**Cer 17:1;O2/16:0**

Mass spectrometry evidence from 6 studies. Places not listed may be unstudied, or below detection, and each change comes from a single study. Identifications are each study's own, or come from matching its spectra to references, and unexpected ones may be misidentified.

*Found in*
blood plasma (Homo sapiens)	3 studies
whole organism (Caenorhabditis elegans)	1 study
AGS cells (Homo sapiens)	1 study
AGS cells (Homo sapiens with Human gammaherpesvirus 4)	1 study
embryonic stem cells (Mus musculus)	1 study

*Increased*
human AGS gastric carcinoma cells; C6-ceramide vs DMSO, uninfected cells: 2.5x (n=3)
human AGS gastric carcinoma cells; C6-ceramide vs DMSO, EBV-infected cells: 2x (n=3)